# TG 12:0_14:0_18:2

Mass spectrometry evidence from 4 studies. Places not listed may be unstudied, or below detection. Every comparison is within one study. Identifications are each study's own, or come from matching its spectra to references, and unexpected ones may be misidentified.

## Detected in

• blood plasma (Homo sapiens) — 2 studies
• gingiva (Homo sapiens) — 1 study
• skin (Mus musculus) — 1 study